**GC-MS metabolite profile of Brassica napus guard cells under ambient CO2**

Guard cells were enriched from leaves of eight-week-old oilseed rape (Brassica napus) by stripping the other leaf layers and briefly digesting cell walls. The stomata were opened in light in a potassium buffer and kept at ambient 400 ppm CO2, then collected at the start of a time course. This is the baseline sample for a study of how elevated CO2 closes stomata. Gas chromatography-mass spectrometry of derivatized extracts detects mainly sugars, organic acids, amino acids, free fatty acids and sterols.

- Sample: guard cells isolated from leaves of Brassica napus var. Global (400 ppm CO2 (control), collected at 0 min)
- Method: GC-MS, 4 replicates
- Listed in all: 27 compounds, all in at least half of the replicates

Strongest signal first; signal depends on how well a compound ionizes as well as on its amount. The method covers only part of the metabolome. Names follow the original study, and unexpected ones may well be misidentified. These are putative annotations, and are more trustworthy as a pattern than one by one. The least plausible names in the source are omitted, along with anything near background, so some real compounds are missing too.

1. Stearic acid
2. Palmitic acid
3. Phosphate
4. Glucose
5. beta-Sitosterol
6. Glycerol
7. Galactose
8. Malic acid
9. Sucrose
10. myo-Inositol
11. Citric acid
12. Mannose
13. Fructose
14. Xylitol
15. Ethanolamine
16. Campesterol
17. Glucuronic acid
18. Threonic acid
19. Pyroglutamic acid
20. Xylose
21. Serine
22. Glycine
23. Proline
24. Valine
25. Arachidic acid
26. Benzoic acid
27. Threonine

Free palmitic and stearic acids, phosphate and glucose lead the list, with plant sterols such as beta-sitosterol and campesterol also detected. Malate and sucrose, both used by guard cells as osmotic solutes during stomatal opening, sit among the more prominent compounds. Free saturated fatty acids are also common background in GC-MS and may not all come from the cells.